## Metabolites of moon jellyfish (Aurelia coerulea) polyps co-cultured with Bacillus strain SG15, positive-ion LC-MS

Moon jellyfish polyps were kept for 32 days with a suspension of Bacillus paramycoides strain SG15, renewed every four days. This seagrass-sediment isolate suppresses the polyps' asexual budding. Each sample pools many whole polyps, profiled by untargeted reverse-phase LC-MS in positive ion mode.

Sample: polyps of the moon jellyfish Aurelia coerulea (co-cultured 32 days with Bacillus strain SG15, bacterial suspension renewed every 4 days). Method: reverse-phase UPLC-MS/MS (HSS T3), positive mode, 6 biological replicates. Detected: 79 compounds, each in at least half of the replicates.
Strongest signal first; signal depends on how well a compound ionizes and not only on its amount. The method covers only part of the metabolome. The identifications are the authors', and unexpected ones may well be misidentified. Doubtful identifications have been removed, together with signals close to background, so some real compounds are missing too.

LPC 18:1; LPC 20:4; Betaine; LPE P-18:0; LPC 16:0; LPE 20:4; 1-Methylguanosine; LPC 18:2; Pro-Val; Glutamic acid; Phe-Pro; Deoxyguanosine; Uracil.
Leu-Arg; Tyr-Pro; Lys-Ile; Glycerophosphocholine; CAR 3:0; LPE P-16:0; Pro-Phe; Pantothenic acid; Val-Ile; Nicotinic acid; Leu-Ile; Val-Val; Thymine.
Ser-Leu; Creatine; Sphinganine; Asp-Leu; gamma-Glu-Leu; Riboflavin; Ala-Leu; Val-Phe; MG 18:1; Ser-Val; Ala-Val; LPE 18:1; Pro-Gln.
gamma-Glu-Gly; Leu-Tyr; Leu-Thr; Val-Glu; Glutamine; LPE 16:0; LPC 14:0; Phe-Arg; Lys-Phe; gamma-Glu-Tyr; Pro-Arg; Thr-Tyr; Carnitine.
Asn-Phe; 2'-O-Methylguanosine; dAMP; Asp-Val; Asn-Leu; Tyr-Leu; GMP; Deoxycarnitine; CMP; Cytidine; Pro-Lys; Aspartic acid; 5'-Methylthioadenosine.
7-Methylguanosine; Deoxyadenosine; Asn-Pro; Cytosine; CAR 2:0; dGMP; Val-Arg; Thr-Met; Asp-Met; Thr-Ala; Pipecolic acid; UMP; Nicotinamide.
AMP.

Lysophosphatidylcholines and betaine lead the list, with many short dipeptides, nucleosides and B vitamins such as pantothenic acid, nicotinic acid and riboflavin. Whole polyps exposed to live bacteria were extracted, so bacterial material may contribute to the profile.